PE P-18:1_22:4

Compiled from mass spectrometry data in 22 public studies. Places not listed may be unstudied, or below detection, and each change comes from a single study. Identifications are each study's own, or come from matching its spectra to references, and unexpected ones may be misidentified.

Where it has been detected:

lung (Canis lupus familiaris)	1 study
lung (Canis lupus familiaris with Toxocara canis)	1 study
HCT116 cells (Homo sapiens)	1 study
blood serum (Homo sapiens)	1 study
iPSC-derived brain organoids (Homo sapiens)	1 study
HEC-1-B cells (Homo sapiens)	1 study
786-O xenograft tumor (Homo sapiens with Mus musculus)	1 study
red blood cells (Homo sapiens)	1 study
oropharynx (Homo sapiens)	1 study
uterine fluid (Homo sapiens)	1 study
OVCAR-8 cells (Homo sapiens)	1 study
786-O cells (Homo sapiens)	1 study
cerebral cortex (Homo sapiens)	1 study
corpus callosum (Homo sapiens)	1 study
PANC-1 cells (Homo sapiens)	1 study
striatum (Mus musculus)	1 study
BV-2 cells (Mus musculus)	1 study
skin wound (Mus musculus)	1 study
colon (Mus musculus)	1 study
brain (Mus musculus)	1 study
liver (Mus musculus)	1 study
skeletal muscle satellite cells (Ovis aries)	1 study
blubber (Tursiops truncatus)	1 study

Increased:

human OVCAR-8 ovarian carcinoma cells | MMD knockout vs non-targeting control | 1.7-fold (n=3)

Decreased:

SV40 large T-immortalized mouse embryonic fibroblasts | TOFA (8 h) vs DMSO | 1.6-fold (n=3)
SV40 large T-immortalized mouse embryonic fibroblasts | TOFA plus erastin vs erastin alone (8 h) | 1.6-fold (n=3)